Title: TG 49:1

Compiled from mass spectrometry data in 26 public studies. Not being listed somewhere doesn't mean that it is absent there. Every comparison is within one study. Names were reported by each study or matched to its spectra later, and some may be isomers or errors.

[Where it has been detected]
* blood plasma (Homo sapiens) | 7 studies
* blood serum (Homo sapiens) | 3 studies
* whole body (Anopheles coluzzii with Plasmodium falciparum) | 1 study
* young adult (Caenorhabditis elegans) | 1 study
* peripheral blood mononuclear cells (Homo sapiens) | 1 study
* Huh7 cells (Homo sapiens) | 1 study
* skeletal muscle (Homo sapiens) | 1 study
* heart left ventricle (Homo sapiens) | 1 study
* breast cancer cell lines (Homo sapiens) | 1 study
* urine (Homo sapiens) | 1 study
* breast milk (Homo sapiens) | 1 study
* esophageal squamous cell carcinoma cells (Homo sapiens) | 1 study
* OVCAR-8 cells (Homo sapiens) | 1 study
* monocyte-derived macrophages (Homo sapiens with Mycobacterium tuberculosis) | 1 study
* liver (Mus musculus) | 1 study
* cultured cells (Mycolicibacterium smegmatis) | 1 study
* ovary (Mytilus edulis) | 1 study
* testis (Mytilus edulis) | 1 study

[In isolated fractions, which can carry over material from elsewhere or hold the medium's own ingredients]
* skin surface, fingerprint residue (Homo sapiens) | 1 study
* blood plasma, very-low-density lipoproteins (Homo sapiens) | 1 study

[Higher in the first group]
* 4 h after high-carbohydrate breakfast vs fasted baseline — blood plasma of healthy adult volunteers — 11× (n=10)
* 9 h into high-carbohydrate meal feeding vs fasted baseline — blood plasma of healthy adult volunteers — 7.7× (n=9)
* hepatocyte PGC-1α4 overexpression vs Alb-Cre control, females on MASLD diet — liver of female mice fed a high-fat, high-fructose, cholesterol-rich diet — 2.1× (n=10)

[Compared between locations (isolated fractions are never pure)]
* ovary vs testis — Mytilus edulis — 2.8× higher (n=43)